PA 18:0_22:6

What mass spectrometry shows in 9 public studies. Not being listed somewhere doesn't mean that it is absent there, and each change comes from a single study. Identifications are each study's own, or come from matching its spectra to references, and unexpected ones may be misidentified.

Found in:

HCT116 cells (Homo sapiens)	1 study
HEC-1-B cells (Homo sapiens)	1 study
786-O xenograft tumor (Homo sapiens with Mus musculus)	1 study
striatum (Mus musculus)	1 study
skin wound (Mus musculus)	1 study
skin (Mus musculus)	1 study
brain (Mus musculus)	1 study
liver (Sus scrofa)	1 study

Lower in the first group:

ECI2 overexpression vs negative control vector [human HCT116 colorectal cancer cells]: 1.8× (n=3)
Acaca deficiency vs control, day 8 after LCMV infection [donor T follicular helper cells sorted from spleens of mouse recipients 8 days after LCMV infection]: 3× (n=4)